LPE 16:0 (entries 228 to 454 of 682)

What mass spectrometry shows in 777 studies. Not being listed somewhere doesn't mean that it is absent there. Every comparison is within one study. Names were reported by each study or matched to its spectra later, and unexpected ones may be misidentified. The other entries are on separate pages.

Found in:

- HepG2 cells (Homo sapiens) [1 study]
- bronchoalveolar lavage fluid (Homo sapiens with Mycoplasma pneumoniae) [1 study]
- aortic valve (Homo sapiens) [1 study]
- HEK293T cells (Homo sapiens) [1 study]
- vagina (Homo sapiens) [1 study]
- bronchoalveolar lavage fluid (Homo sapiens) [1 study]
- skeletal muscle (Homo sapiens) [1 study]
- heart left ventricle (Homo sapiens) [1 study]
- colostrum (Homo sapiens) [1 study]
- HK-2 cells (Homo sapiens) [1 study]
- HEK293 cells (Homo sapiens) [1 study]
- LIM1215 cells (Homo sapiens) [1 study]
- stomach (Homo sapiens) [1 study]
- diabetic foot ulcer (Homo sapiens with Staphylococcus aureus) [1 study]
- AGS cells (Homo sapiens) [1 study]
- colon (Homo sapiens) [1 study]
- THLE-2 cells (Homo sapiens) [1 study]
- NCI-H460 cells (Homo sapiens) [1 study]
- HEC-1-B cells (Homo sapiens) [1 study]
- SK-OV-3 cells (Homo sapiens) [1 study]
- cerebrospinal fluid (Homo sapiens) [1 study]
- tear fluid (Homo sapiens) [1 study]
- adipose tissue (Homo sapiens) [1 study]
- skin fibroblasts (Homo sapiens) [1 study]
- N/TERT-1 cells (Homo sapiens) [1 study]
- A549 cells (Homo sapiens with Alphainfluenzavirus influenzae) [1 study]
- 786-O xenograft tumor (Homo sapiens with Mus musculus) [1 study]
- glioma cells (Homo sapiens) [1 study]
- kidney (Homo sapiens) [1 study]
- biliary organoids (Homo sapiens) [1 study]
- Hep3B cells (Homo sapiens) [1 study]
- podocytes (Homo sapiens) [1 study]
- gastric cancer cell lines (Homo sapiens) [1 study]
- AGS cells (Homo sapiens with Helicobacter pylori) [1 study]
- corneal epithelial cells (Homo sapiens) [1 study]
- corneal epithelial cells (Homo sapiens with Panax notoginseng) [1 study]
- A2780/DDP cells (Homo sapiens) [1 study]
- H1975 cells (Homo sapiens) [1 study]
- breast (Homo sapiens) [1 study]
- bronchial epithelial lining fluid (Homo sapiens) [1 study]
- sputum (Homo sapiens) [1 study]
- Ramos cells (Homo sapiens) [1 study]
- urine (Homo sapiens) [1 study]
- colorectal cancer organoids (Homo sapiens) [1 study]
- PC-3M cells (Homo sapiens) [1 study]
- skin (Homo sapiens) [1 study]
- patient-derived xenograft tumor (Homo sapiens with Mus musculus) [1 study]
- breast tumor (Homo sapiens) [1 study]
- meconium (Homo sapiens) [1 study]
- leukocytes (Homo sapiens) [1 study]
- HepaRG cells (Homo sapiens) [1 study]
- hepatocytes (Homo sapiens) [1 study]
- blood plasma (Homo sapiens with Trypanosoma brucei) [1 study]
- oropharynx (Homo sapiens) [1 study]
- uterine fluid (Homo sapiens) [1 study]
- meningioma (Homo sapiens) [1 study]
- blood plasma (Homo sapiens with Plasmodium falciparum) [1 study]
- semen (Homo sapiens) [1 study]
- MCF-7 cells (Homo sapiens) [1 study]
- MDA-MB-231 cells (Homo sapiens) [1 study]
- THP-1 macrophages (Homo sapiens) [1 study]
- activated T cells (Homo sapiens) [1 study]
- milk (Homo sapiens) [1 study]
- pancreatic islets (Homo sapiens) [1 study]
- esophageal squamous cell carcinoma cells (Homo sapiens) [1 study]
- glioblastoma xenograft (Homo sapiens with Mus musculus) [1 study]
- nasal mucus (Homo sapiens) [1 study]
- H9 embryonic stem cells (Homo sapiens) [1 study]
- regulatory T cells (Homo sapiens) [1 study]
- colorectum (Homo sapiens) [1 study]
- OVCAR-8 cells (Homo sapiens) [1 study]
- follicular fluid (Homo sapiens) [1 study]
- cerebral cortex (Homo sapiens) [1 study]
- PANC-1 cells (Homo sapiens) [1 study]
- SW1990 cells (Homo sapiens) [1 study]
- pancreas (Homo sapiens) [1 study]
- Panc 10.05 cells (Homo sapiens) [1 study]
- breast cancer cell lines (Homo sapiens) [1 study]
- ISE6 cells (Ixodes scapularis) [1 study]
- ISE6 cells (Ixodes scapularis with Anaplasma phagocytophilum) [1 study]
- ISE6 cells (Ixodes scapularis with Borrelia burgdorferi) [1 study]
- ISE6 cells (Ixodes scapularis with Rickettsia buchneri) [1 study]
- leaf (Kandelia obovata) [1 study]
- leaf (Knautia arvensis) [1 study]
- fine root (Knautia arvensis) [1 study]
- leaf (Lathyrus pratensis) [1 study]
- fine root (Lathyrus pratensis) [1 study]
- shoot (Lavandula angustifolia) [1 study]
- hemolymph plasma (Litopenaeus vannamei with Vibrio parahaemolyticus) [1 study]
- leaf (Lotus corniculatus) [1 study]
- fine root (Lotus corniculatus) [1 study]
- bud (Lycium barbarum) [1 study]
- forewing (Lycorma delicatula) [1 study]
- larva (Lysiphlebia japonica) [1 study]
- pupa (Lysiphlebia japonica) [1 study]
- anterior insular cortex (Macaca fascicularis) [1 study]
- parietal cortex (Macaca fascicularis) [1 study]
- primary visual cortex (Macaca fascicularis) [1 study]
- colon (Macaca fascicularis) [1 study]
- hemolymph (Macrobrachium rosenbergii) [1 study]
- hepatopancreas (Macrobrachium rosenbergii) [1 study]
- flower bud (Malus domestica) [1 study]
- feces (Manis javanica with Manis pentadactyla) [1 study]
- leaf (Medicago sativa) [1 study]
- seed (Medicago truncatula) [1 study]
- leaf (Medicago x varia) [1 study]
- fine root (Medicago x varia) [1 study]
- intestinal contents (Micropterus salmoides) [1 study]
- root (Monochasma savatieri) [1 study]
- blood serum (Moschus berezovskii) [1 study]
- glioblastoma (Mus musculus) [1 study]
- cecal contents (Mus musculus with Clostridioides difficile) [1 study]
- chondrocytes (Mus musculus) [1 study]
- duodenal contents (Mus musculus) [1 study]
- jejunal contents (Mus musculus) [1 study]
- ileal contents (Mus musculus) [1 study]
- feces (Mus musculus with Romboutsia ilealis) [1 study]
- enthesis interstitial fluid (Mus musculus) [1 study]
- EO771 cells (Mus musculus) [1 study]
- cancer-associated adipocytes (Mus musculus) [1 study]
- sperm (Mus musculus) [1 study]
- testis (Mus musculus) [1 study]
- tumor-associated macrophages (Mus musculus) [1 study]
- oral squamous cell carcinoma (Mus musculus) [1 study]
- femur (Mus musculus) [1 study]
- heart left ventricle (Mus musculus) [1 study]
- group 2 innate lymphoid cells (Mus musculus) [1 study]
- bone marrow-derived osteoclasts (Mus musculus) [1 study]
- hepatocellular carcinoma (Mus musculus) [1 study]
- jejunum (Mus musculus) [1 study]
- frontal lobe (Mus musculus) [1 study]
- skin wound (Mus musculus) [1 study]
- feces (Mus musculus with Limosilactobacillus fermentum) [1 study]
- spleen B cells (Mus musculus) [1 study]
- 4T1 tumor (Mus musculus) [1 study]
- skin (Mus musculus) [1 study]
- inguinal white adipose tissue (Mus musculus) [1 study]
- tear fluid (Mus musculus) [1 study]
- KPC cells (Mus musculus) [1 study]
- MSIE cells (Mus musculus) [1 study]
- feces (Mus musculus with Saccharomyces boulardii) [1 study]
- intestine (Mus musculus) [1 study]
- left ventricle (Mus musculus) [1 study]
- milk (Mus musculus) [1 study]
- liver tumor (Mus musculus) [1 study]
- colorectal tumor (Mus musculus) [1 study]
- colon contents (Mus musculus with Toxoplasma gondii) [1 study]
- subcutaneous adipose tissue (Mus musculus) [1 study]
- renal proximal tubule cells (Mus musculus) [1 study]
- colonic contents (Mus musculus) [1 study]
- gut contents (Mus musculus) [1 study]
- intestinal contents (Mus musculus with Escherichia coli) [1 study]
- stomach (Mus musculus) [1 study]
- inner ear (Mus musculus) [1 study]
- NIH-3T3 cells (Mus musculus) [1 study]
- lens fiber cells (Mus musculus) [1 study]
- epididymal white adipose tissue (Mus musculus) [1 study]
- visceral white adipose tissue (Mus musculus) [1 study]
- CD8-positive T cells (Mus musculus) [1 study]
- forebrain (Mus musculus with Toxoplasma gondii) [1 study]
- embryonic stem cells (Mus musculus) [1 study]
- prostate (Mus musculus) [1 study]
- placenta (Mus musculus) [1 study]
- fetal serum (Mus musculus) [1 study]
- brown adipose tissue (Mus musculus) [1 study]
- B cells (Mus musculus) [1 study]
- embryonic fibroblasts (Mus musculus) [1 study]
- bone marrow-derived megakaryocytes (Mus musculus) [1 study]
- megakaryocytes (Mus musculus) [1 study]
- bone marrow-derived macrophages (Mus musculus) [1 study]
- macrophages (Mus musculus) [1 study]
- blood serum (Mus musculus with Babesia microti) [1 study]
- colon contents (Mus musculus with Trichinella spiralis) [1 study]
- articular cartilage (Mus musculus) [1 study]
- alveolar macrophages (Mus musculus) [1 study]
- bone marrow stromal cells (Mus musculus) [1 study]
- bone marrow monocytes (Mus musculus) [1 study]
- cultured cells (Mycobacterium smegmatis) [1 study]
- leaf (Nicotiana benthamiana) [1 study]
- leaf (Nicotiana tabacum with Bacillus velezensis) [1 study]
- root (Nicotiana tabacum) [1 study]
- longissimus dorsi muscle (Oryctolagus cuniculus) [1 study]
- seed (Oryza sativa) [1 study]
- seedling (Oryza sativa) [1 study]
- leaf (Osmanthus fragrans) [1 study]
- blood plasma (Ovis aries) [1 study]
- rumen fluid (Ovis aries) [1 study]
- colonic contents (Ovis aries) [1 study]
- feces (Ovis aries) [1 study]
- skeletal muscle satellite cells (Ovis aries) [1 study]
- rumen contents (Ovis aries) [1 study]
- milk (Ovis aries) [1 study]
- root (Paeonia lactiflora) [1 study]
- left ventricle (Papio anubis) [1 study]
- rhizome (Paris fargesii) [1 study]
- rhizome (Paris forrestii) [1 study]
- rhizome (Paris polyphylla) [1 study]
- rhizome (Paris polyphylla var. yunnanensis) [1 study]
- cultured cells (Pasteurella multocida) [1 study]
- gill (Penaeus vannamei) [1 study]
- mycelium (Penicillium italicum) [1 study]
- root (Piper sarmentosum) [1 study]
- stem (Piper sarmentosum) [1 study]
- fine root (Plantago lanceolata) [1 study]
- leaf (Plantago media) [1 study]
- fine root (Plantago media) [1 study]
- leaf (Populus deltoides) [1 study]
- phloem (Populus deltoides) [1 study]
- phloem (Populus tremula) [1 study]
- cambium (Populus tremula) [1 study]
- expanding xylem (Populus tremula) [1 study]
- mature xylem (Populus tremula) [1 study]
- cultured cells (Proteus mirabilis) [1 study]
- leaf (Prunella vulgaris) [1 study]
- fine root (Prunella vulgaris) [1 study]
- cultured cells (Pseudomonas protegens) [1 study]
- cultured cells (Pseudomonas umsongensis) [1 study]
- leaf (Ranunculus acris) [1 study]
- fine root (Ranunculus acris) [1 study]
- brain (Rattus norvegicus) [1 study]
- lung (Rattus norvegicus) [1 study]
- myocardium (Rattus norvegicus) [1 study]
- left ventricle (Rattus norvegicus) [1 study]
- INS-1 cells (Rattus norvegicus) [1 study]
- hepatocytes (Rattus norvegicus) [1 study]
- CTX TNA2 cells (Rattus norvegicus) [1 study]
- feces (Rhinolophus ferrumequinum) [1 study]